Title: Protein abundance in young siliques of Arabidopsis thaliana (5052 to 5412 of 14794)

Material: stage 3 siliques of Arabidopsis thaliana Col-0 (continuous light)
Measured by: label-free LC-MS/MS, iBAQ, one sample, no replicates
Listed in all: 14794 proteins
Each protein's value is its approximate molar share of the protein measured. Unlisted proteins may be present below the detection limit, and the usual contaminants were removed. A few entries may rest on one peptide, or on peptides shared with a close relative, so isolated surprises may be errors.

Gene	Protein name	Abundance (ppm)
QRT3	Polygalacturonase QRT3	20
At5g64680	Mediator-associated protein 2	20
At2g39630	Nucleotide-diphospho-sugar transferases superfamily protein	20
At3g15610	Serine-threonine kinase receptor-associated protein	20
RAF24	RAF-like serine/threonine-protein kinase 24	20
At2g24280	Alpha/beta-Hydrolases superfamily protein	20
At2g43630	Nucleusenvelope protein	20
SWA1	Protein SLOW WALKER 1	20
RCF3	RNA-binding KH domain-containing protein RCF3	20
MTR4	DExH-box ATP-dependent RNA helicase DExH9	20
AT5G05060		20
At1g09390	GDSL esterase/lipase At1g09390	20
GTS1	WD repeat-containing protein GTS1	20
At1g28030	2-oxoglutarate (2OG) and Fe(II)-dependent oxygenase superfamily protein	20
At4g29590	S-adenosyl-L-methionine-dependent methyltransferases superfamily protein	20
At2g38000	Chaperone protein dnaJ-like protein	19
VPS54	Vacuolar protein sorting-associated protein 54, chloroplastic	19
At3g06530	Uncharacterized protein At3g06530	19
CYCH1-1	Cyclin-H1-1	19
At2g27140	At2g27140	19
ARL2	ADP-ribosylation factor-like protein 2	19
AT2G01710		19
HINT4	Bifunctional adenosine 5'-phosphosulfate phosphorylase/adenylylsulfatase HINT4	19
At4g25180	At4g25180	19
CKB1	Casein kinase II subunit beta-1	19
At3g19240	Dem protein	19
At1g71750	Hypoxanthine phosphoribosyltransferase	19
At2g27285	Nuclear speckle splicing regulatory protein 1 N-terminal domain-containing protein	19
MED19A	Mediator of RNA polymerase II transcription subunit 19a	19
ZDP	Polynucleotide 3'-phosphatase ZDP	19
At4g31130	(thale cress) hypothetical protein	19
CPK10	Calcium-dependent protein kinase 10	19
At5g27670	Probable histone H2A.5	19
NOL	Chlorophyll(ide) b reductase NOL, chloroplastic	19
KIN11	SNF1-related protein kinase catalytic subunit alpha KIN11	19
CXXS1	Thioredoxin-like protein CXXS1	19
LHCA6	Photosystem I chlorophyll a/b-binding protein 6, chloroplastic	19
AUX1	Auxin transporter protein 1	19
At1g23170	Uncharacterized protein	19
At5g03370	acylphosphatase	19
PNSL1	Photosynthetic NDH subunit of lumenal location 1, chloroplastic	19
MBP2C	Protein MICROTUBULE BINDING PROTEIN 2C	19
At4g24805	(thale cress) hypothetical protein	19
FTSHI2	Probable inactive ATP-dependent zinc metalloprotease FTSHI 2, chloroplastic	19
At2g26680	Expressed protein	19
EMB514	Protein EMBRYO DEFECTIVE 514	19
At5g48900	Probable pectate lyase 20	19
At1g65030	At1g65030	19
UKL4	Uridine kinase-like protein 4	19
TFIIB2	Transcription initiation factor IIB-2	19
At4g30600	AT4g30600/F17I23_60	19
At1g73940	(thale cress) hypothetical protein	19
AAP3	Amino acid permease 3	19
MGL	Methionine gamma-lyase	19
BHP	Serine/threonine-protein kinase 12	19
ACA4	Calcium-transporting ATPase 4, plasma membrane-type	19
SECE1	Preprotein translocase subunit SECE1	19
Mge1	GrpE protein homolog 1, mitochondrial	19
ATEXO70D2		19
INT4	Inositol transporter 4	19
At4g15930	Dynein light chain	19
At2g44230	At2g44230/F4I1.4	19
GMT1	Glycosylinositol phosphorylceramide mannosyl transferase 1	19
NERD	Zinc finger CCCH domain-containing protein 19	19
SWI3C	SWI/SNF complex subunit SWI3C	19
At1g50450	Saccharopine dehydrogenase NADP binding domain-containing protein	19
At1g62870	F16P17.2 protein	19
WDL4	Protein WVD2-like 4	19
At3g09050	8-amino-7-oxononanoate synthase	19
At4g15630	CASP-like protein 1E1	19
At3g01560	Proline-rich receptor-like kinase, putative (DUF1421)	19
3BETAHSD/D1	3beta-hydroxysteroid-dehydrogenase/decarboxylase isoform 1	19
At1g66080	Uncharacterized protein	19
GONST3	GDP-mannose transporter GONST3	19
FLA12	Fasciclin-like arabinogalactan protein 12	19
KIN14J	Kinesin-like protein KIN-14J	19
BRI1	Protein BRASSINOSTEROID INSENSITIVE 1	19
At5g65950	Uncharacterized protein At5g65950	19
At4g14600	Bet1-like protein At4g14600	19
TBL26	Protein trichome birefringence-like 26	19
At1g04290	(thale cress) hypothetical protein	19
At5g20180	Ribosomal protein	19
TOZ	Protein TORMOZ EMBRYO DEFECTIVE	19
PUX7	Plant UBX domain-containing protein 7	19
At3g01790	At1g01640	19
GGT1	Glutathione hydrolase 1	19
At3g10780	Transmembrane emp24 domain-containing protein p24delta6	19
At2g16460	Uncharacterized protein	19
MED26C	Probable mediator of RNA polymerase II transcription subunit 26c	19
At5g50150	AT5G50150 protein	19
At4g17470	Alpha/beta-Hydrolases superfamily protein	19
AT2G17930		19
NAP1	Protein NAP1	19
NOC2	Nucleolar complex-associated protein 2	19
At3g09210	(thale cress) hypothetical protein	19
At1g71070	At1g71070/F23N20_6	19
KU70	ATP-dependent DNA helicase 2 subunit KU70	19
FUT1	Galactoside 2-alpha-L-fucosyltransferase	19
At2g44360	Ecotropic viral integration site protein	19
At5g14600	tRNA (adenine(58)-N(1))-methyltransferase	19
MIP3	Sec1 family domain-containing protein MIP3	19
TRX9	Thioredoxin H9	19
At4g32680	Transmembrane protein	19
AT3G49990		19
At5g25070	Neurofilament light protein	19
At1g28540	(thale cress) hypothetical protein	19
CBSDUF2	DUF21 domain-containing protein At4g14230	19
TBP2	TATA-box-binding protein 2	19
SRFR1	Suppressor of RPS4-RLD 1	19
ARID1	AT-rich interactive domain-containing protein 1	19
RGTB1	Geranylgeranyl transferase type-2 subunit beta 1	19
PER41	Peroxidase 41	19
RH47	DEAD-box ATP-dependent RNA helicase 47, mitochondrial	19
MSSP1	Monosaccharide-sensing protein 1	19
MIRO2	Mitochondrial Rho GTPase 2	19
SEC3A	Exocyst complex component SEC3A	19
At2g22120	RING-CH-type domain-containing protein	19
PEX19-2	Peroxisome biogenesis protein 19-2	19
At1g12180	14.7 kDa heat shock-like protein	19
SDN3	Small RNA degrading nuclease 3	19
VPS35C	Vacuolar protein sorting-associated protein 35C	19
RH42	DEAD-box ATP-dependent RNA helicase 42	19
At1g71790	F-actin-capping protein subunit beta	19
CPK13	Calcium-dependent protein kinase 13	19
PLSP1	Chloroplast processing peptidase	19
At4g10360	AT4G10360 protein	19
At5g53800	Uncharacterized protein	19
At5g59390	XH/XS domain-containing protein	19
At1g11480	Eukaryotic translation initiation factor-like protein	19
UGT84A3	UDP-glycosyltransferase 84A3	19
PP7	Serine/threonine-protein phosphatase 7	19
EOL1	Protein ENHANCER OF LHP1 1	19
IQM3	IQ domain-containing protein IQM3	19
GALS1	Galactan beta-1,4-galactosyltransferase GALS1	19
HMG1	3-hydroxy-3-methylglutaryl-coenzyme A reductase 1	19
EPSIN2	Clathrin interactor EPSIN 2	19
MES16	pFDCC methylesterase MES16	19
P4H1	Prolyl 4-hydroxylase 1	19
At1g18660	(thale cress) hypothetical protein	19
At2g25330	TRAF-like family protein	19
At5g14050	U3 small nucleolar RNA-associated protein 18 homolog	19
BAK1	BRASSINOSTEROID INSENSITIVE 1-associated receptor kinase 1	19
ECT3	YTH domain-containing protein ECT3	19
STN7	Serine/threonine-protein kinase STN7, chloroplastic	19
TAF15	Transcription initiation factor TFIID subunit 15	19
HOL3	Probable thiol methyltransferase 2	19
ELD1	Glycosyltransferase-like KOBITO 1	19
AT1G27540		19
MEBL	Membrane protein of ER body-like protein	19
At4g28400	Probable protein phosphatase 2C 58	19
At1g64950	Cytochrome P450	18
VAMP724	Vesicle-associated membrane protein 724	18
RABA4B	Ras-related protein RABA4b	18
OFUT30	O-fucosyltransferase 30	18
PRN2	Pirin-like protein 2	18
PGIP1	Polygalacturonase inhibitor 1	18
WAT1	Protein WALLS ARE THIN 1	18
PP2A2	Serine/threonine-protein phosphatase PP2A-2 catalytic subunit	18
CYP26-2	Peptidyl-prolyl cis-trans isomerase CYP26-2, chloroplastic	18
SLD1	Delta(8)-fatty-acid desaturase 1	18
TK1B	Thymidine kinase b	18
At2g19385	At2g19385	18
At5g26692	Membrane lipoprotein	18
ASK4	SKP1-like protein 4	18
CYP63	Peptidyl-prolyl cis-trans isomerase CYP63	18
BIG2	Brefeldin A-inhibited guanine nucleotide-exchange protein 2	18
MEB1	Membrane protein of ER body 1	18
MAMYB	Transcription factor MAMYB	18
At5g11330	FAD-binding domain-containing protein	18
At1g56423	Uncharacterized protein	18
VHA-a1	V-type proton ATPase subunit a1	18
NUDT26	Nudix hydrolase 26, chloroplastic	18
At3g12170	Chaperone DnaJ-domain superfamily protein	18
BSH	Chromatin structure-remodeling complex protein BSH	18
SUC5	Sucrose transport protein SUC5	18
At4g08230	Glycine-rich protein	18
At5g22040	At5g22040	18
At5g12120	(thale cress) hypothetical protein	18
ABCD1	ABC transporter D family member 1	18
AGL5	Agamous-like MADS-box protein AGL5	18
MUB1	Membrane-anchored ubiquitin-fold protein 1	18
SCRL14	Putative defensin-like protein 234	18
RBR1	Retinoblastoma-related protein 1	18
At1g34420	Protein kinase domain-containing protein	18
PUB4	U-box domain-containing protein 4	18
NHL2	NDR1/HIN1-like protein 2	18
OSCA1.8	Hyperosmolality-gated Ca2+ permeable channel 1.8	18
SCD2	Coiled-coil domain-containing protein SCD2	18
At1g22970	Cyclin-D1-binding protein	18
CDKB1-1	Cyclin-dependent kinase B1-1	18
ATXR2	Histone-lysine N-methyltransferase ATXR2	18
DABB1	Stress-response A/B barrel domain-containing protein DABB1	18
At4g21705	Pentatricopeptide repeat-containing protein At4g21705, mitochondrial	18
CML50	Probable calcium-binding protein CML50	18
At1g25420	Uncharacterized protein At1g25420	18
CALS3	Callose synthase 3	18
At4g27680	26S proteasome regulatory particle chain RPT6-like protein	18
PTC52	Protochlorophyllide-dependent translocon component 52, chloroplastic	18
RABC2A	Ras-related protein RABC2a	18
At1g49975	AT1G49975 protein	18
CYP57	Peptidyl-prolyl cis-trans isomerase CYP57	18
DTX35	Protein DETOXIFICATION 35	18
IAR1	IAA-alanine resistance protein 1	18
At1g17710	Inorganic pyrophosphatase 2	18
AHB2	Anaerobic nitrite reductase AHB2	18
CHLG	Chlorophyll synthase, chloroplastic	18
At5g52780	Uncharacterized protein PAM68-like	18
WDR26	WD repeat-containing protein 26 homolog	18
PPH1	Protein phosphatase 2C 57	18
CWINV2	Beta-fructofuranosidase, insoluble isoenzyme CWINV2	18
At4g10100	Molybdopterin synthase sulfur carrier subunit	18
At2g31740	S-adenosyl-L-methionine-dependent methyltransferases superfamily protein	18
At3g23310	non-specific serine/threonine protein kinase	18
AHA2	ATPase 2, plasma membrane-type	18
TOPP3	Serine/threonine-protein phosphatase PP1 isozyme 3	18
AAA1	Katanin p60 ATPase-containing subunit A1	18
UBP10	Ubiquitin carboxyl-terminal hydrolase 10	18
At3g51130	PHAF1 protein At3g51130	18
CYP65	Peptidyl-prolyl cis-trans isomerase CYP65	18
At5g18970	(thale cress) hypothetical protein	18
LCY1	Lycopene beta cyclase, chloroplastic	18
SNL3	Paired amphipathic helix protein Sin3-like 3	18
At5g52410	Oxidoreductase/transition metal ion-binding protein	18
ADF7	Actin-depolymerizing factor 7	18
At2g45330	2'-phosphotransferase	18
APX6	Putative L-ascorbate peroxidase 6	18
At4g13180	Uncharacterized protein	18
At5g11580	Regulator of chromosome condensation (RCC1) family protein	18
At5g18850	Low-density receptor-like protein	18
At1g21660	AT1G21660 protein	18
At1g03140	Pre-mRNA-splicing factor 18	18
At2g43110	At2g43110	18
AT1G70480		18
THO5B	THO complex subunit 5B	18
UBA2B	UBP1-associated protein 2B	18
AUG4	AUGMIN subunit 4	18
DRT111	DNA-damage-repair/toleration protein 111	18
At1g20760	Uncharacterized protein At1g20760	18
MVP1	Inactive GDSL esterase/lipase-like protein 25	18
BETAC-AD	Beta-adaptin-like protein C	18
At1g68220	Aerobic coproporphyrinogen-III oxidase (DUF1218)	18
CLPX1	CLP protease regulatory subunit CLPX1, mitochondrial	18
VPS32.1	Vacuolar protein sorting-associated protein 32 homolog 1	18
At1g05205	Hexokinase-1 protein	18
LCR53	Putative defensin-like protein 119	18
At5g64650	50S ribosomal protein L17	18
At3g23900	RNA recognition motif (RRM)-containing protein	18
At1g55840	At1g55840/F14J16_2	18
PSB27-2	Photosystem II D1 precursor processing protein PSB27-H2, chloroplastic	18
At3g03010	peptidyl-tRNA hydrolase	18
HY5	Transcription factor HY5	18
At2g28430	At2g28430/T1B3.5	18
RAP74	Transcription initiation factor IIF subunit alpha	18
BHLH81	Transcription factor bHLH81	18
At1g78260	RNA-binding (RRM/RBD/RNP motifs) family protein	18
At3g16760	At3g16760	18
MEE23	Monolignol oxidoreductase AtBBE-like 15	18
TBL45	Protein trichome birefringence-like 45	18
MES17	Methylesterase 17	18
At2g30105	LRR repeats and ubiquitin-like domain-containing protein At2g30105	18
PDP2	PWWP domain-containing protein 2	18
KEA2	K(+) efflux antiporter 2, chloroplastic	18
KCS11	3-ketoacyl-CoA synthase 11	18
PER58	Peroxidase 58	18
XYLT	Beta-1,2-xylosyltransferase	18
At5g38520	AB hydrolase-1 domain-containing protein	18
ARS1	Protein ABA AND ROS SENSITIVE 1	18
At3g15180	ARM repeat superfamily protein	18
DUF7	DUF724 domain-containing protein 7	18
AT3G26780		18
GSTT3	Glutathione S-transferase T3	18
At2g20597	Plant thionin family protein	18
SUVR2	Probable inactive histone-lysine N-methyltransferase SUVR2	18
ZFN2	Zinc finger CCCH domain-containing protein 26	18
At5g19630	Alpha/beta-Hydrolases superfamily protein	18
At5g26110	non-specific serine/threonine protein kinase	18
At5g16950	Uncharacterized protein	18
At2g37240	Thioredoxin-like protein AAED1, chloroplastic	18
At4g24270	RRM domain-containing protein	18
At5g18550	Zinc finger CCCH domain-containing protein 58	18
GAUT11	Hexosyltransferase GAUT11	18
At1g53345	DHHA1 domain protein	18
LPAT1	1-acyl-sn-glycerol-3-phosphate acyltransferase LPAT1, chloroplastic	18
AT5G56020		18
GN	ARF guanine-nucleotide exchange factor GNOM	18
TIM22-3	Mitochondrial import inner membrane translocase subunit TIM22-3	17
At5g24260	At5g24260	17
RPS15AE	Small ribosomal subunit protein uS8my	17
MES14	Putative methylesterase 14, chloroplastic	17
GPT		17
ATG7	Ubiquitin-like modifier-activating enzyme atg7	17
At2g28310	Trimethylguanosine synthase (DUF707)	17
HCF173	Protein HIGH CHLOROPHYLL FLUORESCENCE PHENOTYPE 173, chloroplastic	17
DTX25	Protein DETOXIFICATION 25	17
XI-K	Myosin-17	17
At4g16695	Transmembrane protein	17
PFP-BETA2	Pyrophosphate--fructose 6-phosphate 1-phosphotransferase subunit beta 2	17
EDS1	Protein EDS1	17
FCLY	Farnesylcysteine lyase	17
CDKB2-1	Cyclin-dependent kinase B2-1	17
STIPL1	Septin and tuftelin-interacting protein 1 homolog 1	17
CAF1-7	Probable CCR4-associated factor 1 homolog 7	17
At2g42230	TBCC domain-containing protein 1	17
At4g33740	Myb-like protein X	17
At3g13230	At3g13230	17
SBT2.2	Subtilisin-like protease SBT2.2	17
At3g45740	Hydrolase family protein / HAD-superfamily protein	17
At1g63830	PLAC8 family protein	17
NOI4	Protein NOI4	17
At5g66230	Chalcone-flavonone isomerase family protein	17
At2g47250	Probable pre-mRNA-splicing factor ATP-dependent RNA helicase DEAH3	17
SHH2	Protein SAWADEE HOMEODOMAIN HOMOLOG 2	17
STY46	Serine/threonine-protein kinase STY46	17
At1g42440	At1g42440/F7F22_7	17
PIR	Protein PIR	17
HAG1	Histone acetyltransferase GCN5	17
At4g23730	glucose-6-phosphate 1-epimerase	17
BGLU26	Beta-glucosidase 26, peroxisomal	17
At2g05310	Transmembrane protein	17
At2g12475	Defensin-like protein 112	17
At1g18060	Uncharacterized protein	17
At1g77122	At1g77122	17
At1g30350	Probable pectate lyase 4	17
SR	Serine racemase	17
KEU	SNARE-interacting protein KEULE	17
GLIP7	GDSL esterase/lipase 7	17
MOB1A	MOB kinase activator-like 1A	17
At1g76050	RNA pseudouridine synthase 2, chloroplastic	17
CBP60C	Calmodulin-binding protein 60 C	17
At1g22060	Sporulation-specific protein	17
At5g52965	Prolamin-like domain-containing protein	17
PHF1	SEC12-like protein 1	17
KU80	ATP-dependent DNA helicase 2 subunit KU80	17
At2g40980	At2g40980	17
FIPS5	FIP1[V]-like protein	17
At3g29130	KxDL motif protein	17
SULTR3;1	Sulfate transporter 3.1	17
CYP72A11	Cytochrome P450 72A11	17
At3g10250	Histidine-tRNA ligase	17
At1g74640	Alpha/beta-Hydrolases superfamily protein	17
At4g23350	Transmembrane protein, putative (DUF239)	17
At1g67325	RanBP2-type zinc finger protein At1g67325	17
AHL12	AT-hook motif nuclear-localized protein 12	17
POLA3		17
POLD2	DNA polymerase delta small subunit	17
ROD1	Phosphatidylcholine:diacylglycerol cholinephosphotransferase 1	17
MED28	Mediator of RNA polymerase II transcription subunit 28	17
NUP160	Nuclear pore complex protein NUP160	17
TOM2AH2	Tetraspanin-18	17
SNL2	Paired amphipathic helix protein Sin3-like 2	17
LPA1	Protein LOW PSII ACCUMULATION 1, chloroplastic	17
HMA1	Probable cadmium/zinc-transporting ATPase HMA1, chloroplastic	17
At5g17510	Glutamine-rich protein	17
GCP2	Gamma-tubulin complex component 2	17
At5g55180	glucan endo-1,3-beta-D-glucosidase	17
At3g07810	Putative RNA-binding protein	17
BGLU25	Probable inactive beta-glucosidase 25	17
WRKY25	Probable WRKY transcription factor 25	17
RER1A	Protein RER1A	17
At5g62140	Uncharacterized protein At5g62140	17
At5g65250	Transmembrane protein	17